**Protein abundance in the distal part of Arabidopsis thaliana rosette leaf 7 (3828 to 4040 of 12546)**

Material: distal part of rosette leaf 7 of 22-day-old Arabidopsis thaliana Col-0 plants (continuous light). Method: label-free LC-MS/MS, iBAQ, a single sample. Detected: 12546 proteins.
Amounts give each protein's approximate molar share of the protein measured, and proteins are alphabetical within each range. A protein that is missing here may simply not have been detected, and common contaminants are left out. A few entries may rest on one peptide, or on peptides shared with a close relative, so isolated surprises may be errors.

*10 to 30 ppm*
{"symbol": "ABH1", "accession": "Q9SIU2", "protein name": "Nuclear cap-binding protein subunit 1"}
{"symbol": "ACA1", "accession": "Q37145", "protein name": "Calcium-transporting ATPase 1"}
{"symbol": "ACA2", "accession": "O81108", "protein name": "Calcium-transporting ATPase 2, plasma membrane-type"}
{"symbol": "ACA7", "accession": "O64806", "protein name": "Putative calcium-transporting ATPase 7, plasma membrane-type"}
{"symbol": "ACH2", "accession": "F4HU51", "protein name": "Acyl-CoA hydrolase 2"}
{"symbol": "ADF4", "accession": "Q9ZSK3", "protein name": "Actin-depolymerizing factor 4"}
{"symbol": "ADT2", "accession": "Q9SSE7", "protein name": "Arogenate dehydratase/prephenate dehydratase 2, chloroplastic"}
{"symbol": "AIR3", "accession": "Q9ZSP5", "protein name": "Subtilisin-like protease SBT5.3"}
{"symbol": "AL4", "accession": "O81488", "protein name": "PHD finger protein ALFIN-LIKE 4"}
{"symbol": "AP3M", "accession": "F4I562", "protein name": "AP-3 complex subunit mu"}
{"symbol": "ARASP", "accession": "O80885", "protein name": "Membrane metalloprotease ARASP, chloroplastic"}
{"symbol": "At1g02080", "accession": "AT1G02080", "protein name": "Uncharacterized protein At1g02080"}
{"symbol": "At1g05150", "accession": "O23052", "protein name": "Uncharacterized TPR repeat-containing protein At1g05150"}
{"symbol": "At1g16000", "accession": "AT1G16000", "protein name": "GAG1At protein"}
{"symbol": "At1g17620", "accession": "AT1G17620", "protein name": "(thale cress) hypothetical protein"}
{"symbol": "At1g18250", "accession": "P50699", "protein name": "Thaumatin-like protein"}
{"symbol": "At1g18440", "accession": "Q8GW64", "protein name": "Peptidyl-tRNA hydrolase, chloroplastic"}
{"symbol": "At1g19880", "accession": "AT1G19880", "protein name": "Regulator of chromosome condensation (RCC1) family protein"}
{"symbol": "At1g20880", "accession": "AT1G20880", "protein name": "RNA-binding (RRM/RBD/RNP motifs) family protein"}
{"symbol": "At1g21630", "accession": "AT1G21630", "protein name": "Calcium-binding EF hand family protein"}
{"symbol": "At1g22850", "accession": "AT1G22850", "protein name": "(thale cress) hypothetical protein"}
{"symbol": "At1g22960", "accession": "P0C7Q9", "protein name": "Pentatricopeptide repeat-containing protein At1g22960, mitochondrial"}
{"symbol": "At1g28580", "accession": "Q9FXJ2", "protein name": "GDSL esterase/lipase At1g28580"}
{"symbol": "At1g31550", "accession": "Q9C857", "protein name": "GDSL esterase/lipase At1g31550"}
{"symbol": "At1g49740", "accession": "AT1G49740", "protein name": "(thale cress) hypothetical protein"}
{"symbol": "At1g52590", "accession": "Q9SSR1", "protein name": "DCC family protein At1g52590, chloroplastic"}
{"symbol": "At1g64390", "accession": "Q42059", "protein name": "Endoglucanase 6"}
{"symbol": "At1g65020", "accession": "AT1G65020", "protein name": "At1g65020"}
{"symbol": "AT1G65540", "accession": "AT1G65540", "protein name": ""}
{"symbol": "At1g66530", "accession": "Q9C713", "protein name": "Arginine--tRNA ligase, cytoplasmic"}
{"symbol": "At1g66940", "accession": "AT1G66940", "protein name": "non-specific serine/threonine protein kinase"}
{"symbol": "At1g68730", "accession": "AT1G68730", "protein name": "DNL-type domain-containing protein"}
{"symbol": "At1g69340", "accession": "AT1G69340", "protein name": "(thale cress) hypothetical protein"}
{"symbol": "AT1G70200", "accession": "AT1G70200", "protein name": ""}
{"symbol": "At1g78260", "accession": "AT1G78260", "protein name": "RNA-binding (RRM/RBD/RNP motifs) family protein"}
{"symbol": "At1g80500", "accession": "AT1G80500", "protein name": "Trafficking protein particle complex subunit 2"}
{"symbol": "At2g01600", "accession": "Q8LBH2", "protein name": "Putative clathrin assembly protein At2g01600"}
{"symbol": "At2g01755", "accession": "AT2G01755", "protein name": "DUF7734 domain-containing protein"}
{"symbol": "At2g05310", "accession": "AT2G05310", "protein name": "Transmembrane protein"}
{"symbol": "At2g18510", "accession": "AT2G18510", "protein name": "Splicing factor 3B subunit 4"}
{"symbol": "At2g25800", "accession": "AT2G25800", "protein name": "(thale cress) hypothetical protein"}
{"symbol": "At2g29320", "accession": "Q9ZW15", "protein name": "Tropinone reductase homolog At2g29320"}
{"symbol": "At2g33600", "accession": "AT2G33600", "protein name": "CRL2"}
{"symbol": "At2g34300", "accession": "Q0WT31", "protein name": "Probable methyltransferase PMT25"}
{"symbol": "At2g39420", "accession": "AT2G39420", "protein name": "Putative phospholipase"}
{"symbol": "At2g41040", "accession": "Q0WPT7", "protein name": "Uncharacterized methyltransferase At2g41040, chloroplastic"}
{"symbol": "At2g43180", "accession": "AT2G43180", "protein name": "Phosphoenolpyruvate carboxylase family protein"}
{"symbol": "At3g03330", "accession": "AT3G03330", "protein name": "AT3g03330/T21P5_25"}
{"symbol": "At3g05100", "accession": "AT3G05100", "protein name": "Methyltransferase type 12 domain-containing protein"}
{"symbol": "At3g15410", "accession": "AT3G15410", "protein name": "Leucine-rich repeat (LRR) family protein"}
{"symbol": "At3g16190", "accession": "Q93Z51", "protein name": "Probable inactive nicotinamidase At3g16190"}
{"symbol": "At3g18390", "accession": "AT3G18390", "protein name": "EMB1865"}
{"symbol": "At3g18790", "accession": "AT3G18790", "protein name": "(thale cress) hypothetical protein"}
{"symbol": "At3g19990", "accession": "AT3G19990", "protein name": "Uncharacterized protein At3g19990"}
{"symbol": "At3g22860", "accession": "AT3G22860", "protein name": "Eukaryotic translation initiation factor 3 subunit C"}
{"symbol": "AT3G24200", "accession": "AT3G24200", "protein name": ""}
{"symbol": "At3g25545", "accession": "AT3G25545", "protein name": "AT3g25550/MWL2_17"}
{"symbol": "At3g52470", "accession": "AT3G52470", "protein name": "(thale cress) hypothetical protein"}
{"symbol": "At3g53470", "accession": "AT3G53470", "protein name": "2,3-bisphosphoglycerate-independent phosphoglycerate mutase"}
{"symbol": "At3g55890", "accession": "Q9LY56", "protein name": "Protein yippee-like At3g55890"}
{"symbol": "AT4G02120", "accession": "AT4G02120", "protein name": ""}
{"symbol": "At4g08280", "accession": "AT4G08280", "protein name": "Glutaredoxin-like protein"}
{"symbol": "At4g09750", "accession": "AT4G09750", "protein name": "NAD(P)-binding Rossmann-fold superfamily protein"}
{"symbol": "At4g11410", "accession": "AT4G11410", "protein name": "NAD(P)-binding Rossmann-fold superfamily protein"}
{"symbol": "At4g17370", "accession": "AT4G17370", "protein name": "Oxidoreductase family protein"}
{"symbol": "At4g20840", "accession": "Q9SVG3", "protein name": "Berberine bridge enzyme-like 21"}
{"symbol": "At4g25680", "accession": "AT4G25680", "protein name": "PPPDE domain-containing protein"}
{"symbol": "At4g26550", "accession": "AT4G26550", "protein name": "Vesicle transport protein"}
{"symbol": "At4g26620", "accession": "AT4G26620", "protein name": "Sucrase-like protein"}
{"symbol": "At4g27720", "accession": "AT4G27720", "protein name": "Molybdate-anion transporter"}
{"symbol": "At4g32285", "accession": "Q8S9J8", "protein name": "Probable clathrin assembly protein At4g32285"}
{"symbol": "At4g32605", "accession": "AT4G32605", "protein name": "AT4G32605 protein"}
{"symbol": "At4g35785", "accession": "AT4G35785", "protein name": "RNA-binding (RRM/RBD/RNP motifs) family protein"}
{"symbol": "At4g37820", "accession": "AT4G37820", "protein name": "Transmembrane protein"}
{"symbol": "At4g39820", "accession": "AT4G39820", "protein name": "Uncharacterized protein At4g39820"}
{"symbol": "At5g03905", "accession": "Q8LCY2", "protein name": "Iron-sulfur assembly protein IscA-like 2, mitochondrial"}
{"symbol": "AT5G05520", "accession": "AT5G05520", "protein name": ""}
{"symbol": "AT5G06260", "accession": "AT5G06260", "protein name": ""}
{"symbol": "At5g06830", "accession": "Q9FG23", "protein name": "CDK5RAP3 protein homolog"}
{"symbol": "At5g07830", "accession": "Q9FF10", "protein name": "Heparanase-like protein 1"}
{"symbol": "AT5G08580", "accession": "AT5G08580", "protein name": ""}
{"symbol": "At5g13560", "accession": "AT5G13560", "protein name": "At5g13560"}
{"symbol": "At5g15640", "accession": "AT5G15640", "protein name": "Mitochondrial substrate carrier family protein"}
{"symbol": "At5g16150", "accession": "Q56ZZ7", "protein name": "Plastidic glucose transporter 4"}
{"symbol": "At5g20660", "accession": "AT5G20660", "protein name": "Zn-dependent exopeptidases superfamily protein"}
{"symbol": "At5g24260", "accession": "AT5G24260", "protein name": "At5g24260"}
{"symbol": "At5g25940", "accession": "AT5G25940", "protein name": "Nodulin-like protein"}
{"symbol": "At5g28740", "accession": "AT5G28740", "protein name": "Uncharacterized protein"}
{"symbol": "At5g35180", "accession": "AT5G35180", "protein name": "ENHANCED DISEASE RESISTANCE protein (DUF1336)"}
{"symbol": "At5g38360", "accession": "AT5G38360", "protein name": "Uncharacterized protein At5g38360"}
{"symbol": "At5g38840", "accession": "AT5G38840", "protein name": "FHA domain-containing protein"}
{"symbol": "At5g40020", "accession": "AT5G40020", "protein name": "Thaumatin-like protein"}
{"symbol": "At5g42250", "accession": "Q9FH04", "protein name": "Alcohol dehydrogenase-like 7"}
{"symbol": "At5g42470", "accession": "AT5G42470", "protein name": "BRISC and BRCA1-A complex member 2"}
{"symbol": "At5g45510", "accession": "Q8VZC7", "protein name": "Probable disease resistance protein At5g45510"}
{"symbol": "AT5G47950", "accession": "AT5G47950", "protein name": ""}
{"symbol": "At5g51880", "accession": "AT5G51880", "protein name": "Fe2OG dioxygenase domain-containing protein"}
{"symbol": "At5g53860", "accession": "AT5G53860", "protein name": "Uncharacterized protein At5g53860"}
{"symbol": "AT5G54940", "accession": "AT5G54940", "protein name": ""}
{"symbol": "At5g55530", "accession": "AT5G55530", "protein name": "(thale cress) hypothetical protein"}
{"symbol": "AT5G57960", "accession": "AT5G57960", "protein name": ""}
{"symbol": "At5g60460", "accession": "AT5G60460", "protein name": "Protein transport protein Sec61 subunit beta"}
{"symbol": "ATO", "accession": "Q9FG01", "protein name": "Splicing factor SF3a60 homolog"}
{"symbol": "ATP6-2", "accession": "P92547", "protein name": "ATP synthase subunit a-2"}
{"symbol": "ATXR2", "accession": "Q5PP37", "protein name": "Histone-lysine N-methyltransferase ATXR2"}
{"symbol": "BON2", "accession": "Q5S1W2", "protein name": "Protein BONZAI 2"}
{"symbol": "CCB4", "accession": "Q6NQK9", "protein name": "Protein COFACTOR ASSEMBLY OF COMPLEX C SUBUNIT B CCB4, chloroplastic"}
{"symbol": "CDC5", "accession": "P92948", "protein name": "Cell division cycle 5-like protein"}
{"symbol": "CDKC-2", "accession": "Q8W4P1", "protein name": "Cyclin-dependent kinase C-2"}
{"symbol": "CHX6b", "accession": "P0CG16", "protein name": "Cation/H(+) antiporter 6B"}
{"symbol": "CID11", "accession": "Q9LPI5", "protein name": "Polyadenylate-binding protein-interacting protein 11"}
{"symbol": "CITRX", "accession": "Q9M7X9", "protein name": "Thioredoxin-like protein CITRX, chloroplastic"}
{"symbol": "CKL2", "accession": "Q9CAI5", "protein name": "Casein kinase 1-like protein 2"}
{"symbol": "CPN60B4", "accession": "Q9C667", "protein name": "Chaperonin 60 subunit beta 4, chloroplastic"}
{"symbol": "CRP1", "accession": "Q8L844", "protein name": "Pentatricopeptide repeat-containing protein At5g42310, chloroplastic"}
{"symbol": "CRR42", "accession": "F4K6X0", "protein name": "Protein CHLORORESPIRATORY REDUCTION 42, chloroplastic"}
{"symbol": "CRSP", "accession": "Q9LNU1", "protein name": "CO(2)-response secreted protease"}
{"symbol": "CRY1", "accession": "Q43125", "protein name": "Cryptochrome-1"}
{"symbol": "CYB", "accession": "Q9FVU0", "protein name": "Transmembrane emp24 domain-containing protein p24delta4"}
{"symbol": "CYP71B12", "accession": "Q9ZU07", "protein name": "Cytochrome P450 71B12"}
{"symbol": "DBR1", "accession": "Q94K01", "protein name": "Lariat debranching enzyme"}
{"symbol": "DGAT2", "accession": "Q9ASU1", "protein name": "Diacylglycerol O-acyltransferase 2"}
{"symbol": "DHDPS1", "accession": "Q9LZX6", "protein name": "4-hydroxy-tetrahydrodipicolinate synthase 1, chloroplastic"}
{"symbol": "DMP2", "accession": "Q9LVF1", "protein name": "Protein DMP2"}
{"symbol": "E1-BETA-2", "accession": "O64688", "protein name": "Pyruvate dehydrogenase E1 component subunit beta-3, chloroplastic"}
{"symbol": "EHD1", "accession": "Q94CF0", "protein name": "EH domain-containing protein 1"}
{"symbol": "ERABP1", "accession": "P33487", "protein name": "Auxin-binding protein 1"}
{"symbol": "ERF1-1", "accession": "Q39097", "protein name": "Eukaryotic peptide chain release factor subunit 1-1"}
{"symbol": "EXO70A1", "accession": "Q9LZD3", "protein name": "Exocyst complex component EXO70A1"}
{"symbol": "FD3", "accession": "Q9ZQG8", "protein name": "Ferredoxin-3, chloroplastic"}
{"symbol": "FKBP20-1", "accession": "Q9M2S7", "protein name": "Peptidyl-prolyl cis-trans isomerase FKBP20-1"}
{"symbol": "FOLB1", "accession": "Q9SF23", "protein name": "Dihydroneopterin aldolase 1"}
{"symbol": "FSD3", "accession": "Q9FMX0", "protein name": "Superoxide dismutase [Fe] 3, chloroplastic"}
{"symbol": "FXG1", "accession": "Q9FXE5", "protein name": "Alpha-L-fucosidase 3"}
{"symbol": "FYPP1", "accession": "Q9SX52", "protein name": "Phytochrome-associated serine/threonine-protein phosphatase 1"}
{"symbol": "GB1", "accession": "P49177", "protein name": "Guanine nucleotide-binding protein subunit beta"}
{"symbol": "GB210", "accession": "F4KHD8", "protein name": "Nuclear pore complex protein GP210"}
{"symbol": "GC6", "accession": "B0F9L4", "protein name": "Golgin candidate 6"}
{"symbol": "GCD1", "accession": "Q9LVA9", "protein name": "Small ribosomal subunit protein mS75"}
{"symbol": "GID8", "accession": "Q84WK5", "protein name": "Protein GID8 homolog"}
{"symbol": "GLY1", "accession": "Q949Q0", "protein name": "Glycerol-3-phosphate dehydrogenase [NAD(+)] 2, chloroplastic"}
{"symbol": "GNA1", "accession": "Q9LFU9", "protein name": "Glucosamine 6-phosphate N-acetyltransferase"}
{"symbol": "GTL1", "accession": "Q9C882", "protein name": "Trihelix transcription factor GTL1"}
{"symbol": "HDA14", "accession": "Q941D6", "protein name": "Histone deacetylase 14, chloroplastic"}
{"symbol": "HIPP07", "accession": "Q9C5D3", "protein name": "Heavy metal-associated isoprenylated plant protein 7"}
{"symbol": "HMGCL", "accession": "O81027", "protein name": "Hydroxymethylglutaryl-CoA lyase, mitochondrial"}
{"symbol": "HTD1", "accession": "Q9ZUN8", "protein name": "Protein HEAT STRESS TOLERANT DWD 1"}
{"symbol": "IGMT5", "accession": "Q9SRD4", "protein name": "Indole glucosinolate O-methyltransferase 5"}
{"symbol": "LACS2", "accession": "Q9XIA9", "protein name": "Long chain acyl-CoA synthetase 2"}
{"symbol": "LCMT1", "accession": "Q8VY08", "protein name": "Leucine carboxyl methyltransferase 1 homolog"}
{"symbol": "LHB1B1", "accession": "AT2G34430", "protein name": ""}
{"symbol": "LIF2", "accession": "Q9ASP6", "protein name": "Heterogeneous nuclear ribonucleoprotein Q"}
{"symbol": "LPAT1", "accession": "Q8GXU8", "protein name": "1-acyl-sn-glycerol-3-phosphate acyltransferase LPAT1, chloroplastic"}
{"symbol": "LPCAT1", "accession": "F4IDU4", "protein name": "Lysophospholipid acyltransferase 1"}
{"symbol": "LSM6B", "accession": "O22823", "protein name": "Sm-like protein LSM36B"}
{"symbol": "LTPG11", "accession": "Q9ZQI8", "protein name": "Non-specific lipid transfer protein GPI-anchored 11"}
{"symbol": "MAEA", "accession": "Q9M2V9", "protein name": "Protein MAEA homolog"}
{"symbol": "MEE40", "accession": "Q9LFF1", "protein name": "Pentatricopeptide repeat-containing protein At3g53700, chloroplastic"}
{"symbol": "MNS3", "accession": "Q93Y37", "protein name": "Mannosyl-oligosaccharide 1,2-alpha-mannosidase MNS3"}
{"symbol": "MSBP2", "accession": "Q9M2Z4", "protein name": "Membrane steroid-binding protein 2"}
{"symbol": "MSI2", "accession": "O22468", "protein name": "WD-40 repeat-containing protein MSI2"}
{"symbol": "MTP12", "accession": "Q9SI03", "protein name": "Metal tolerance protein 12"}
{"symbol": "MTV1", "accession": "Q9C5H4", "protein name": "Protein MODIFIED TRANSPORT TO THE VACUOLE 1"}
{"symbol": "NOA1", "accession": "Q66GP9", "protein name": "NO-associated protein 1, chloroplastic/mitochondrial"}
{"symbol": "NRPB2", "accession": "P38420", "protein name": "DNA-directed RNA polymerase II subunit 2"}
{"symbol": "OEP21A", "accession": "Q6ID99", "protein name": "Outer envelope pore protein 21A, chloroplastic"}
{"symbol": "OEP7", "accession": "Q9SVC4", "protein name": "Outer envelope membrane protein 7"}
{"symbol": "ORRM2", "accession": "Q9FIU6", "protein name": "Organelle RRM domain-containing protein 2, mitochondrial"}
{"symbol": "OTU1", "accession": "Q8LG98", "protein name": "OVARIAN TUMOR DOMAIN-containing deubiquitinating enzyme 1"}
{"symbol": "P4H9", "accession": "Q8VZJ7", "protein name": "Probable prolyl 4-hydroxylase 9"}
{"symbol": "PAP11", "accession": "O81304", "protein name": "Probable plastid-lipid-associated protein 11, chloroplastic"}
{"symbol": "PAT24", "accession": "Q52T38", "protein name": "Protein S-acyltransferase 24"}
{"symbol": "PEX11B", "accession": "Q9STY0", "protein name": "Peroxisomal membrane protein 11B"}
{"symbol": "PFD4", "accession": "Q9M4B5", "protein name": "Prefoldin subunit 4"}
{"symbol": "PIMT1", "accession": "Q42539", "protein name": "Protein-L-isoaspartate O-methyltransferase 1"}
{"symbol": "PME34", "accession": "Q9M3B0", "protein name": "Probable pectinesterase/pectinesterase inhibitor 34"}
{"symbol": "PRORP1", "accession": "Q66GI4", "protein name": "Proteinaceous RNase P 1, chloroplastic/mitochondrial"}
{"symbol": "PSY1", "accession": "P37271", "protein name": "Phytoene synthase 1, chloroplastic"}
{"symbol": "RECA", "accession": "Q39199", "protein name": "DNA repair protein recA homolog 1, chloroplastic"}
{"symbol": "RER2", "accession": "Q9C9Z3", "protein name": "Protein RETICULATA-RELATED 2, chloroplastic"}
{"symbol": "RGTA1", "accession": "Q8VYB7", "protein name": "Geranylgeranyl transferase type-2 subunit alpha 1"}
{"symbol": "RH21", "accession": "P93008", "protein name": "DEAD-box ATP-dependent RNA helicase 21"}
{"symbol": "RNS2", "accession": "P42814", "protein name": "Ribonuclease 2"}
{"symbol": "RPS19", "accession": "P39697", "protein name": "Small ribosomal subunit protein uS19m"}
{"symbol": "RPT4B", "accession": "Q9MAK9", "protein name": "26S proteasome regulatory subunit S10B homolog B"}
{"symbol": "SAE2", "accession": "Q9SJT1", "protein name": "SUMO-activating enzyme subunit 2"}
{"symbol": "SCL30", "accession": "Q8L3X8", "protein name": "Serine/arginine-rich SC35-like splicing factor SCL30"}
{"symbol": "SH3P3", "accession": "Q8L7W0", "protein name": "SH3 domain-containing protein 3"}
{"symbol": "SOBIR1", "accession": "Q9SKB2", "protein name": "Leucine-rich repeat receptor-like serine/threonine/tyrosine-protein kinase SOBIR1"}
{"symbol": "SRF1", "accession": "Q06BH3", "protein name": "Protein STRUBBELIG-RECEPTOR FAMILY 1"}
{"symbol": "SRF7", "accession": "Q9LUL4", "protein name": "Protein STRUBBELIG-RECEPTOR FAMILY 7"}
{"symbol": "SRP9", "accession": "Q9SMU7", "protein name": "Signal recognition particle 9 kDa protein"}
{"symbol": "STY17", "accession": "Q8RWL6", "protein name": "Serine/threonine-protein kinase STY17"}
{"symbol": "SYP32", "accession": "Q9LK09", "protein name": "Syntaxin-32"}
{"symbol": "TAAC", "accession": "Q9M024", "protein name": "Thylakoid ADP,ATP carrier protein, chloroplastic"}
{"symbol": "TBL2", "accession": "Q8VYR3", "protein name": "Protein trichome birefringence-like 2"}
{"symbol": "TFIIB1", "accession": "P48512", "protein name": "Transcription initiation factor IIB-1"}
{"symbol": "TIC20-II", "accession": "O82251", "protein name": "Protein TIC 20-II, chloroplastic"}
{"symbol": "TIC22L", "accession": "F4J469", "protein name": "Protein TIC 22-like, chloroplastic"}
{"symbol": "TMK1", "accession": "P43298", "protein name": "Receptor protein kinase TMK1"}
{"symbol": "TMN4", "accession": "Q9FHT4", "protein name": "Transmembrane 9 superfamily member 4"}
{"symbol": "TOL9", "accession": "Q8L860", "protein name": "TOM1-like protein 9"}
{"symbol": "TOM6", "accession": "Q9XIA7", "protein name": "Mitochondrial import receptor subunit TOM6 homolog"}
{"symbol": "U2AF35B", "accession": "Q9FMY5", "protein name": "Splicing factor U2af small subunit B"}
{"symbol": "UBP1A", "accession": "Q9SYG4", "protein name": "Oligouridylate-binding protein 1A"}
{"symbol": "UGT80A2", "accession": "Q9M8Z7", "protein name": "Sterol 3-beta-glucosyltransferase UGT80A2"}
{"symbol": "UVR3", "accession": "O48652", "protein name": "(6-4)DNA photolyase"}
{"symbol": "VAC14", "accession": "Q9ZU97", "protein name": "Protein VAC14 homolog"}
{"symbol": "VIP2", "accession": "Q84WW3", "protein name": "Inositol hexakisphosphate and diphosphoinositol-pentakisphosphate kinase VIP2"}
{"symbol": "WLIN2A", "accession": "O04193", "protein name": "LIM domain-containing protein WLIM2a"}
{"symbol": "XTH8", "accession": "Q8L9A9", "protein name": "Probable xyloglucan endotransglucosylase/hydrolase protein 8"}
{"symbol": "XXT5", "accession": "Q9CA75", "protein name": "Probable xyloglucan 6-xylosyltransferase 5"}
{"symbol": "YIP4B", "accession": "Q93VH1", "protein name": "Protein YIP4b"}